Tauro-alpha-muricholic acid

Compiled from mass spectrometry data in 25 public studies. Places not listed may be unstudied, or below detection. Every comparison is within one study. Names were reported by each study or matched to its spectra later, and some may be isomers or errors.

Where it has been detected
blood serum (Mus musculus); 6 studies
feces (Mus musculus); 5 studies
cecal contents (Mus musculus); 3 studies
liver (Mus musculus); 3 studies
meconium (Homo sapiens); 2 studies
liver (Rattus norvegicus); 2 studies
umbilical cord blood (Homo sapiens); 1 study
blood plasma (Homo sapiens); 1 study
heart (Mus musculus); 1 study
feces (Rattus norvegicus); 1 study
ileal contents (Rattus norvegicus); 1 study
cecal content (Rattus norvegicus); 1 study
blood serum (Rattus norvegicus); 1 study
jejunal contents (Sus scrofa); 1 study
jejunal contents (Sus scrofa with Limosilactobacillus reuteri); 1 study

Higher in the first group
Parkinson's disease vs healthy controls [human blood plasma]: 3.1× (n=20)
high-fat diet vs normal chow [cecal contents of male ICR mice]: 3.2× (n=6)
high-fat diet vs normal diet, 12 h [caecal content of male C57BL/6J mice]: 8.3× (n=5)
high-fat diet vs normal diet, 3 days [caecal content of male C57BL/6J mice]: 6.3× (n=4)
NAFLD-inducing high-fat diet vs normal diet [feces of mice]: 4× (n=6)

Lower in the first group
Saccharomyces boulardii vs none, both with acute pancreatitis [blood serum of C57BL/6 mice with cerulein-induced acute pancreatitis]: 1.8× (n=6)
high-fat diet vs chow diet (12 weeks) [liver of male C57BL/6J mice]: 2.1× (n=8)